**Small metabolites detected by GC-MS in the liver of fed and fasted female mice**

Livers were collected from adult female C57BL/6 mice that were either fed ad libitum or fasted for 3, 6, 12 or 24 hours, all killed at the same time of day. Polar and small metabolites were extracted with methanol and water, chemically derivatized, and identified by gas chromatography–mass spectrometry against spectral libraries and authentic standards. Fasting pushes the liver from storing glucose towards producing it, breaking down fat and making ketone bodies.

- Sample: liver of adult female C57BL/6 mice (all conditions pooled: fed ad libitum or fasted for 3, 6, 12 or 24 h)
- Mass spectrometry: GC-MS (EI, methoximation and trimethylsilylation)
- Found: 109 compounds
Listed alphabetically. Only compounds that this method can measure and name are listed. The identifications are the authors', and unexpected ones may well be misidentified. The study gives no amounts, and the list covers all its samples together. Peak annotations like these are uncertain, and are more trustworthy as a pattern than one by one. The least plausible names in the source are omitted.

11-Eicosenoic acid; 2-Aminoadipic acid; 2-Aminobutyric acid; 2-Hydroxybutyric acid; 2-Hydroxyglutaric acid; 3-Hydroxybutyric acid; 3-Phosphoglyceric acid; 5-Methyluridine.
6-Phosphogluconic acid; Adenine; Adenosine; Alanine; Allantoin; alpha-Tocopherol; Aminomalonic acid; AMP.
Arachidonic acid; Asparagine; Aspartic acid; beta-Alanine; Butyrylglycine; Campesterol; Cholesterol; Citric acid.
Cysteine; EPA; Erythrose; Ethanolamine; FA 16:1; FA 20:3; Fructose; Fructose 6-phosphate.
Fumaric acid; GABA; Galactonic acid; Galacturonic acid; gamma-Linolenic acid; Gluconic acid; Glucose; Glucose 6-phosphate.
Glucuronic acid; Glutamic acid; Glutamine; Gly-Gly; Glyceric acid; Glycerol; Glycerol 2-phosphate; Glycerol 3-phosphate.
Glycine; Guanosine; Heptadecanoic acid; Hypotaurine; Hypoxanthine; Inosine; Inositol 4-phosphate; Isoleucine.
Lactic acid; Leucine; Linoleic acid; Lysine; Malic acid; Maltose; Maltotriose; Mannose.
Methionine; MG 16:0; MG 18:0; MG 18:1; MG 18:2; myo-Inositol; Myristic acid; N-Acetyllysine.
N-Acetylmannosamine; N-Acetylneuraminic acid; Nicotinamide; Nonanoic acid; Oleic acid; Ornithine; Oxalic acid; Palmitic acid.
Pantothenic acid; Phenylalanine; Phosphate; Phosphoenolpyruvic acid; Phosphoethanolamine; Proline; Pyroglutamic acid; Pyrophosphate.
Pyruvic acid; Ribonic acid; Ribono-1,4-lactone; Ribose; scyllo-Inositol; Serine; Sorbitol; Stearic acid.
Taurine; Threonic acid; Threonine; Tryptophan; Tyrosine; UMP; Uracil; Urea.
Uridine; Valine; Xanthine; Xanthosine; Xylitol.

The list covers the core of liver central metabolism: glycolytic and pentose-phosphate intermediates such as glucose 6-phosphate, phosphoenolpyruvate and 6-phosphogluconate, the TCA-cycle acids citrate, malate and fumarate, and the ketone body 3-hydroxybutyrate. Urea and ornithine from the urea cycle appear alongside most of the standard amino acids. Campesterol is a plant sterol that comes from the diet.